== cis-3-Hexen-1-ol ==

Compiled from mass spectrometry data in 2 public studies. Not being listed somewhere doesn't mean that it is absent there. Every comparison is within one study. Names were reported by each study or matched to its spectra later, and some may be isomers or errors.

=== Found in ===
* bud (Lycium barbarum)  1 study
* wine (Vitis vinifera with Saccharomyces cerevisiae)  1 study

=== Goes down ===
* deficit irrigation vs full irrigation of Tocai Friulano vines [wine microvinified from Vitis vinifera cv. Tocai Friulano grapes]: 2× (n=7)